Metabolites in tea plant leaves six weeks after leaf beetle feeding compared with undamaged controls (negative ion mode)

Field-grown tea plants (Camellia sinensis, cultivar Zhuyeqi) in netted plots were exposed to adult leaf beetles (Basilepta melanopus) for three days. The beetles were then removed, and the chewed leaves were collected six weeks later during the recovery phase. Control leaves came from separate plots without beetles. Leaves were surface-sterilized before a widely targeted LC-MS/MS metabolite survey.

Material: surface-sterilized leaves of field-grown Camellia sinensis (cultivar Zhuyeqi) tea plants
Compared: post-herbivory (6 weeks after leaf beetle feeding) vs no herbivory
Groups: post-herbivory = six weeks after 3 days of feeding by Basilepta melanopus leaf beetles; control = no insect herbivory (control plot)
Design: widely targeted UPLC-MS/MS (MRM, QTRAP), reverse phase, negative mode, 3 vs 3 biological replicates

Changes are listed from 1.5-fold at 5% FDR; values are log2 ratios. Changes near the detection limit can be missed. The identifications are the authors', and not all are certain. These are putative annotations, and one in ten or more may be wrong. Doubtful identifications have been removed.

Of 97 compounds tested, 4 were higher and 9 lower in “post-herbivory” than in “control”.

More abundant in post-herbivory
LPG 16:1 | +2.6, 3/3 agree, q=0.0003
LPG 16:0 | +2.4, 3/3 agree, q=0.003
Digalloylglucose | +1.0, 3/3 agree, q=0.003
alpha-Linolenic acid | +0.8, 3/3 agree, q=0.04

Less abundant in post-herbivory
Glutathione | -3.4, 3/3 agree, q=0.04
3-O-p-Coumaroylquinic acid | -1.1, 3/3 agree, q=0.009
Isochlorogenic acid B | -1.1, 3/3 agree, q=0.02
3,5-Dicaffeoylquinic acid | -1.1, 3/3 agree, q=0.02
5-p-Coumaroylquinic acid | -1.0, 3/3 agree, q=0.009
3-Dehydroshikimic acid | -0.9, 3/3 agree, q=0.04
4-Glucogallic acid | -0.9, 3/3 agree, q=0.03
Shikimic acid | -0.9, 3/3 agree, q=0.02
Cryptochlorogenic acid | -0.7, 3/3 agree, q=0.04

Most of the compounds lower after herbivory come from the shikimate and phenylpropanoid routes: shikimic and 3-dehydroshikimic acids, several coumaroyl- and caffeoylquinic acid esters, and a glucogallic acid. Glutathione shows the largest decrease, while two lysophosphatidylglycerols rise. The sampled leaves were the damaged ones themselves, so wound-related tissue changes may contribute alongside whole-plant recovery.